== TG 16:0_18:1_20:3 ==

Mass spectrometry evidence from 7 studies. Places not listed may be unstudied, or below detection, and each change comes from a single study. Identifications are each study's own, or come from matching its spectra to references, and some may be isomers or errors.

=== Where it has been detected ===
- liver (Mus musculus); 4 studies
- LIM1215 cells (Homo sapiens); 1 study
- OVCAR-8 cells (Homo sapiens); 1 study
- cerebral cortex (Homo sapiens); 1 study

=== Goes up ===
- liver of male ICR mice | high-fat diet vs control diet | 3.6× (n=6)